## Intracellular metabolites of mouse immortalized bone marrow-derived macrophages after 2 h of α-ketoisocaproate

Immortalized mouse bone marrow-derived macrophages were given fresh medium with 200 µM α-ketoisocaproate (KIC) or plain medium for 2 hours. Their intracellular metabolites were then measured by derivatized GC×GC-TOF mass spectrometry. KIC is the α-ketoacid of leucine, and tumour cells secrete it. It can be transaminated back to leucine or broken down to acetyl-CoA.

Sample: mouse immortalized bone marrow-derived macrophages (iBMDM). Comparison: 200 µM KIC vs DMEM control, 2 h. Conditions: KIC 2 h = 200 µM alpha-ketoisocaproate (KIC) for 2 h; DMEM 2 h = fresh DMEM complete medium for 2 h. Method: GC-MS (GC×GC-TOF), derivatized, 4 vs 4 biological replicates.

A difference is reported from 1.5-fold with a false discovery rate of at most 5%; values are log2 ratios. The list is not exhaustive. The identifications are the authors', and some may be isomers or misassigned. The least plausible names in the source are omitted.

Of 39 compounds compared, 5 were higher and none lower in “KIC 2 h” than in “DMEM 2 h”.

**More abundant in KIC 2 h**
metabolite	log2 ratio	consistent replicates
2-Oxoglutaric acid	+1.1	4/4
Pyruvic acid	+1.0	4/4
Lactic acid	+0.9	4/4
Succinic acid	+0.8	4/4
Hexose	+0.7	4/4

The metabolites that rose were glycolytic end products (pyruvate, lactate) and TCA cycle intermediates (2-oxoglutarate, succinate), together with a hexose. Hexose is also a major ingredient of the culture medium, so part of its signal may come from medium left on the cells after washing.